TG 18:2_18:2_20:4

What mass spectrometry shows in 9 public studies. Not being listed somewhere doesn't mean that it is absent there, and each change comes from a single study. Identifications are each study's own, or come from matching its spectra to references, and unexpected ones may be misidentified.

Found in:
blood plasma (Mus musculus)	2 studies
heart (Mus musculus)	2 studies
blood serum (Homo sapiens)	1 study
blood plasma (Homo sapiens)	1 study
gingiva (Homo sapiens)	1 study
colon (Mus musculus)	1 study
liver (Mus musculus)	1 study